Title: Polar metabolites detected in shoots of unstressed Lotus creticus

Lotus creticus is a Mediterranean legume that grows on highly saline coastal sands and survives longer than related forage species under lethal salinity. Shoots of control plants grown in soil without added salt were harvested after about a month and flash-frozen. Their polar metabolites were extracted, derivatized and profiled by gas chromatography–mass spectrometry. They formed the baseline for testing whether an extremophile is metabolically pre-adapted to salinity. Its shoot metabolic responses to NaCl proved globally similar to those of glycophytic relatives, giving little evidence for such pre-adaptation.

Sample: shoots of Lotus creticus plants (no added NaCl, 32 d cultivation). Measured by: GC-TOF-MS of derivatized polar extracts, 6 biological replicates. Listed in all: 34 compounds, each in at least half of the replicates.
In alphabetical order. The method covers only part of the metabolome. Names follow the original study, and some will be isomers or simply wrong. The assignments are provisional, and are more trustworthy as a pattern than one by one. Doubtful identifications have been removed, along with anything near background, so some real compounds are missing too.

3-Hydroxy-3-methylglutaric acid; 4-Hydroxybenzoic acid; 4-Hydroxycinnamic acid; 4-O-Methyl-myo-inositol; Alanine; Azelaic acid; beta-Alanine; Dehydroascorbic acid; Erythronic acid; Erythronolactone; Ferulic acid; Fructose; Fumaric acid.
Galactaric acid; Galactinol; Galactonic acid; Glucaric acid; Gluconolactone; Glucose; Glyceric acid; Glycerophosphoglycerol; Gulonic acid; Malonic acid; Methyl glucoside; myo-Inositol; Oxalic acid.
Palmitic acid; Pinitol; Putrescine; Raffinose: detected in 4 of 6; Serine; Threonic acid; Threonine; Uric acid.

The compounds detected are typical of legume shoots: soluble sugars, the cyclitols pinitol and ononitol, galactinol and raffinose, organic acids such as fumaric and glyceric acid, and several phenolic acids. Because the signals are relative, the list gives no information about how much of each compound is present.